Targeted extracellular metabolites in the culture medium of the marine alga Micromonas pusilla CCMP1545

Micromonas pusilla is a tiny marine green alga of the prasinophyte group and an important member of coastal phytoplankton. Cultures were grown in L1-Si medium made from filtered natural seawater, with either ample or scarce phosphate, and sampled at setup, during exponential growth and in stationary phase. The filtered medium was concentrated by solid-phase extraction and measured by targeted LC-MS/MS against authentic standards. This list pools all of these culture conditions and time points.

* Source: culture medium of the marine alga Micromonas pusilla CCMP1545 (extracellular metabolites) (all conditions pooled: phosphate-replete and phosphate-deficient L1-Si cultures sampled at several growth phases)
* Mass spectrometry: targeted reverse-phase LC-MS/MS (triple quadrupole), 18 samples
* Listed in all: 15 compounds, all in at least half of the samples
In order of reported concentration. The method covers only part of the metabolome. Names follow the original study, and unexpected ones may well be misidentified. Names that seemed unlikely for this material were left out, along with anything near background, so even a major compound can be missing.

1. Phenylalanine: detected in 13 of 18
2. Xanthosine: detected in 15 of 18
3. 4-Hydroxybenzoic acid: detected in 15 of 18
4. Glutathione disulfide: detected in 11 of 18
5. Thymidine: detected in 14 of 18
6. Pantothenic acid: detected in 14 of 18
7. Spermidine: detected in 12 of 18
8. N-Acetylglutamic acid: detected in 11 of 18
9. Xanthine: detected in 13 of 18
10. Adenosine: detected in 13 of 18
11. 2,3-Dihydroxybenzoic acid: detected in 10 of 18
12. Inosine: detected in 10 of 18
13. Guanosine: detected in 14 of 18
14. Glucosamine 6-phosphate: detected in 10 of 18
15. Guanine: detected in 9 of 18

Phenylalanine leads the list. Nucleosides and purine bases make up many of the other detected compounds, including xanthosine, thymidine, xanthine, adenosine, inosine, guanosine and guanine. Because the medium was prepared from natural seawater, some compounds may partly come from the seawater itself rather than from the alga.